Title: Metabolites detected in mouse serum by negative-mode LC-MS after high-fat feeding and Schisantherin A treatment

Serum was taken from C57BL/6J mice fed normal chow or a high-fat diet. The high-fat-fed mice were dosed orally each day with either vehicle or Schisantherin A, a lignan from the fruit of Schisandra chinensis that is reported to ease diet-induced obesity, and were sampled after three weeks of treatment. Metabolites were identified by reverse-phase chromatography with negative-mode tandem mass spectrometry, and the list covers all groups together.

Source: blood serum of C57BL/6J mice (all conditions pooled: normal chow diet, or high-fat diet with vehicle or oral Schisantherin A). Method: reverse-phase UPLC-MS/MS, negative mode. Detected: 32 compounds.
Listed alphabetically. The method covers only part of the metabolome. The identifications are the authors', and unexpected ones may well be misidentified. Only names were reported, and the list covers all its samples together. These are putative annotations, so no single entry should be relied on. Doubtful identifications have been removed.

  2-Aminoadipic acid
  2-Oxobutanoic acid
  4-Pyridoxic acid
  Arachidonic acid
  Chenodeoxycholic acid
  Creatine
  Docosapentaenoic acid
  FA 20:1
  Gluconic acid
  Glutamine
  Hexadecanedioic acid
  Hippuric acid
  Hydroxyphenyllactic acid
  Indolelactic acid
  Myristoleic acid
  N-Acetylphenylalanine
  N-Glycolylneuraminic acid
  Pantothenic acid
  Pyroglutamic acid
  Pyruvic acid
  Stearic acid
  Succinic acid
  Tauro-alpha-muricholic acid
  Tauro-beta-muricholic acid
  Taurocholic acid
  Tauroursodeoxycholic acid
  Threonic acid
  Tryptophan
  Tyrosine
  Urocanic acid
  Ursodeoxycholic acid
  Xanthine

Several taurine-conjugated bile acids appear, including tauro-alpha- and tauro-beta-muricholic acid; muricholic acids are the characteristic primary bile acids of mice. N-glycolylneuraminic acid is also listed, a sialic acid that mice make but humans do not.